== Acetylglycine ==

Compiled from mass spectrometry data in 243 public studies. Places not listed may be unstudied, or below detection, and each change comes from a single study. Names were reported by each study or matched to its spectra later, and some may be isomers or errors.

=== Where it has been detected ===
  blood plasma (Homo sapiens): 26 studies
  blood serum (Mus musculus): 26 studies
  feces (Mus musculus): 20 studies
  blood serum (Homo sapiens): 18 studies
  feces (Homo sapiens): 18 studies
  liver (Mus musculus): 11 studies
  blood plasma (Mus musculus): 9 studies
  blood serum (Rattus norvegicus): 9 studies
  urine (Homo sapiens): 6 studies
  colon contents (Mus musculus): 5 studies
  cecal contents (Mus musculus): 5 studies
  blood plasma (Bos taurus): 4 studies
  blood serum (Sus scrofa): 4 studies
  cecal contents (Gallus gallus): 3 studies
  blood serum (Ovis aries): 3 studies
  blood plasma (Rattus norvegicus): 3 studies
  blood serum (Bos taurus): 2 studies
  blood serum (Capra hircus): 2 studies
  cerebrospinal fluid (Homo sapiens): 2 studies
  breast milk (Homo sapiens): 2 studies
  synovial fluid (Homo sapiens): 2 studies
  hepatocellular carcinoma (Mus musculus): 2 studies
  intestinal contents (Mus musculus): 2 studies
  colon (Mus musculus): 2 studies
  gastrocnemius muscle (Mus musculus): 2 studies
  brain (Mus musculus): 2 studies
  quadriceps muscle (Mus musculus): 2 studies
  longissimus dorsi muscle (Ovis aries): 2 studies
  blood plasma (Sus scrofa): 2 studies
  feces (Sus scrofa): 2 studies
  salivary gland (Aedes aegypti): 1 study
  rumen fluid (Bos grunniens): 1 study
  liver (Bos taurus): 1 study
  rumen fluid (Bos taurus): 1 study
  feces (Bos taurus): 1 study
  whole organism (Caenorhabditis elegans): 1 study
  blood plasma (Canis lupus familiaris): 1 study
  blood plasma (Capra hircus): 1 study
  rumen fluid (Capra hircus): 1 study
  ovary (Capra hircus): 1 study
  feces (Cervus elaphus): 1 study
  antler tip mesenchyme (Cervus nippon): 1 study
  whole body (Drosophila melanogaster): 1 study
  head (Drosophila melanogaster): 1 study
  cultured cells (Escherichia coli): 1 study
  blood serum (Felis catus): 1 study
  feces (Felis catus): 1 study
  ileal contents (Gallus gallus): 1 study
  intestinal contents (Gallus gallus): 1 study
  blood serum (Gallus gallus): 1 study
  seminal plasma (Gallus gallus): 1 study
  HEK293 cells (Homo sapiens): 1 study
  carotid atherosclerotic plaque (Homo sapiens): 1 study
  vagina (Homo sapiens): 1 study
  colostrum (Homo sapiens): 1 study
  dried blood spot (Homo sapiens): 1 study
  left atrial appendage (Homo sapiens): 1 study
  thrombus (Homo sapiens): 1 study
  tear fluid (Homo sapiens): 1 study
  seminal plasma (Homo sapiens): 1 study
  bronchial epithelial lining fluid (Homo sapiens): 1 study
  nasal lavage fluid (Homo sapiens): 1 study
  sputum (Homo sapiens): 1 study
  skin (Homo sapiens): 1 study
  patient-derived xenograft tumor (Homo sapiens with Mus musculus): 1 study
  breast tumor (Homo sapiens): 1 study
  cerebrospinal fluid (Homo sapiens with Trypanosoma brucei): 1 study
  blood plasma (Homo sapiens with Trypanosoma brucei): 1 study
  MCF-7 cells (Homo sapiens): 1 study
  MDA-MB-231 cells (Homo sapiens): 1 study
  glioblastoma xenograft (Homo sapiens with Mus musculus): 1 study
  colorectum (Homo sapiens): 1 study
  follicular fluid (Homo sapiens): 1 study
  pancreas (Homo sapiens): 1 study
  Panc 10.05 cells (Homo sapiens): 1 study
  ISE6 cells (Ixodes scapularis): 1 study
  ISE6 cells (Ixodes scapularis with Anaplasma phagocytophilum): 1 study
  ISE6 cells (Ixodes scapularis with Borrelia burgdorferi): 1 study
  ISE6 cells (Ixodes scapularis with Rickettsia buchneri): 1 study
  intestinal contents (Larimichthys crocea): 1 study
  anterior insular cortex (Macaca fascicularis): 1 study
  parietal cortex (Macaca fascicularis): 1 study
  primary visual cortex (Macaca fascicularis): 1 study
  colon (Macaca fascicularis): 1 study
  feces (Manis javanica with Manis pentadactyla): 1 study
  hippocampus (Mus musculus): 1 study
  duodenal contents (Mus musculus): 1 study
  jejunal contents (Mus musculus): 1 study
  ileal contents (Mus musculus): 1 study
  heart left ventricle (Mus musculus): 1 study
  feces (Mus musculus with Rhizopus microsporus): 1 study
  jejunum (Mus musculus): 1 study
  MSIE cells (Mus musculus): 1 study
  lung (Mus musculus): 1 study
  colonic contents (Mus musculus): 1 study
  gut contents (Mus musculus): 1 study
  stomach (Mus musculus): 1 study
  kidney (Mus musculus): 1 study
  epididymal white adipose tissue (Mus musculus): 1 study
  skeletal muscle (Mus musculus): 1 study
  visceral white adipose tissue (Mus musculus): 1 study
  placenta (Mus musculus): 1 study
  fetal serum (Mus musculus): 1 study
  cerebral cortex (Mus musculus): 1 study
  embryonic fibroblasts (Mus musculus): 1 study
  striatum (Mus musculus): 1 study
  heart (Mus musculus): 1 study
  blood plasma (Oryctolagus cuniculus): 1 study
  longissimus dorsi muscle (Oryctolagus cuniculus): 1 study
  blood plasma (Ovis aries): 1 study
  feces (Ovis aries): 1 study
  liver (Rattus norvegicus): 1 study
  colon (Rattus norvegicus): 1 study
  cecal content (Rattus norvegicus): 1 study
  urine (Rattus norvegicus): 1 study
  cultured cells (Saccharomyces cerevisiae): 1 study
  intestinal contents (Siniperca chuatsi): 1 study
  cultured cells (Staphylococcus aureus): 1 study
  heart (Sus scrofa): 1 study
  supragingival dental plaque (microbial community with Homo sapiens): 1 study

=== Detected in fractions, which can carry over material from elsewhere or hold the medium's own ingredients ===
  duodenum, mucus (Camelus bactrianus): 1 study
  jejunum, mucus (Camelus bactrianus): 1 study
  ileum, mucus (Camelus bactrianus): 1 study
  Caco-2 cells, culture medium (Homo sapiens): 1 study
  MSIE cells, culture medium (Mus musculus): 1 study
  cultured cells, culture medium (Pseudarthrobacter oxydans): 1 study
  cultured cells, culture medium (Sphingomonas montis): 1 study

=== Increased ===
  ketogenic diet vs control purified diet, at baseline (0 h), in blood serum of mice: 2.3-fold (n=5)
  intratracheal LPS (8 h) vs saline, in serum of male C57BL/6 mice: 6.3-fold (n=5)
  heat stress vs normal control, in blood serum of dairy goats: 3-fold (n=6)
  high-fat diet vs standard diet, wild type, in blood serum of adult male C57BL/6J mice: 1.6-fold (n=4)
  high-fat diet vs standard diet, NQO1 transgenic, in blood serum of adult male C57BL/6J mice: 2.9-fold (n=5)
  calorie restriction (fasted overnight) vs ad libitum feeding (not fasted), in blood serum of 87-week-old female C57BL/6J mice: 3.8-fold (n=8)
  calorie restriction in two meals (fasted overnight) vs ad libitum feeding (not fasted), in blood serum of 87-week-old female C57BL/6J mice: 3.2-fold (n=8)
  4 h time-restricted feeding (fasted overnight) vs ad libitum feeding (not fasted), in blood serum of 87-week-old female C57BL/6J mice: 2.3-fold (n=7)
  8 h time-restricted feeding (fasted overnight) vs ad libitum feeding (not fasted), in blood serum of 87-week-old female C57BL/6J mice: 2.5-fold (n=7)
  inflammatory bowel disease vs healthy controls, in human feces: 6.1-fold (n=43)
  LPS immune stress vs saline injection, pooled over basal and chlorogenic acid diets, in ileal contents of 17-day-old male Arbor Acres broiler chickens: 3.2-fold (n=6)
  intermittent fasting vs control, in liver tissue of mice with MAFLD-associated hepatocellular carcinoma: 2.2-fold (n=5)
  high-fat diet vs standard diet, NQO1 transgenic, in liver of adult male C57BL/6J mice: 1.9-fold (n=5)
  yogurt (fermented) vs non-fermented milk, in lyophilized dairy products made from cow's milk: 2.4-fold (n=5)
  2 mM butyrate (2 days) vs untreated, in immortalized mouse small intestinal epithelial (MSIE) cells: 4.1-fold (n=4)
  high-fat diet vs standard diet, NQO1 transgenic, in skeletal muscle of adult male C57BL/6J mice: 2.6-fold (n=5)

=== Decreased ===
  hepatocellular carcinoma vs healthy donors, in human blood plasma: 1.8-fold (n=35)
  control purified diet vs chow, at baseline (0 h), in blood serum of mice: 2.5-fold (n=5)
  after weaning vs before weaning, in rectal feces of Hu sheep lambs: 1.5-fold (n=22)
  antibiotic treatment vs untreated, in feces of female C57BL/6J mice: 5.1-fold (n=8)
  high-fat high-sucrose diet vs low-fat low-sucrose diet, in liver of C57BL/6 mice: 1.8-fold (n=8)
  acute wound edge day 7 vs unwounded skin, in skin biopsies from the lower leg of older human adults: 1.5-fold (n=13)
  chronic venous ulcer edge vs unwounded skin, in skin biopsies from the lower leg of older human adults: 2-fold (n=9)

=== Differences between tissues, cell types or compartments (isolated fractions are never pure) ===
  colonic vs duodenal contents, control mice, in Mus musculus: 2-fold higher (n=6)